# Mouse placenta metabolites: embryonic day 19.5 versus 15.5

Placentas were collected from pregnant mice at embryonic day 15.5 and at day 19.5, around the time of birth, and their small molecules compared by reverse-phase liquid chromatography–mass spectrometry in negative ion mode. Over these days the placenta reaches its full size and then begins to age as the fetus prepares for birth.

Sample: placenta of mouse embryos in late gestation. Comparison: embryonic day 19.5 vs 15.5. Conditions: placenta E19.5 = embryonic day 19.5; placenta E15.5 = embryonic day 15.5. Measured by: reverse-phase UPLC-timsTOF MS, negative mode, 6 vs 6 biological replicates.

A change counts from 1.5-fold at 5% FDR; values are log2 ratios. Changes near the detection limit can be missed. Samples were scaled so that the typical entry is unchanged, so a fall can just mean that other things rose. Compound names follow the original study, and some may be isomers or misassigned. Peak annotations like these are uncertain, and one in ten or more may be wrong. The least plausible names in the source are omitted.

Of 63 compounds compared, 6 were higher and 13 lower in “placenta E19.5” than in “placenta E15.5”.

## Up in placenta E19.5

| Metabolite | Log2 fold change | Consistent replicates | q |
| --- | --- | --- | --- |
| 4-Pyridoxic acid | +6.4 | 6/6 | 5e-08 |
| Hippuric acid | +2.1 | 6/6 | 3e-07 |
| Phenylacetylglycine | +1.0 | 6/6 | 1e-06 |
| Arachidonic acid | +0.8 | 5/6 | 0.04 |
| Stearic acid | +0.8 | 6/6 | 0.02 |
| Palmitic acid | +0.6 | 6/6 | 0.01 |

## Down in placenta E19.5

| Name | Log2 fold change | Consistent replicates | q |
| --- | --- | --- | --- |
| Glutathione | -2.7 | 4/4 | 0.001 |
| GDP | -1.7 | 6/6 | 0.01 |
| Pyrrole-2-carboxylic acid | -1.7 | 6/6 | 0.0004 |
| Ascorbic acid | -1.2 | 6/6 | 0.002 |
| Glutathione disulfide | -1.1 | 6/6 | 0.02 |
| IMP | -1.0 | 6/6 | 0.005 |
| ADP | -1.0 | 6/6 | 0.03 |
| UDP-N-acetylgalactosamine | -0.9 | 5/6 | 0.01 |
| Fumaric acid | -0.9 | 6/6 | 0.01 |
| Pantothenic acid | -0.7 | 6/6 | 0.001 |
| Uridine | -0.7 | 6/6 | 0.003 |
| Xanthosine | -0.7 | 6/6 | 0.002 |
| Pyruvic acid | -0.6 | 6/6 | 0.02 |

The largest rises are in 4-pyridoxic acid, the end product of vitamin B6 breakdown, and in hippuric acid and phenylacetylglycine, glycine conjugates usually derived from gut-microbial metabolism; all three are organic anions normally cleared in urine, and the same compounds rise in fetal organs over this period. Glutathione falls strongly, with glutathione disulfide and ascorbic acid also lower, and several nucleotides (GDP, ADP, IMP) decrease. Large fold values can arise when a compound starts near the detection limit.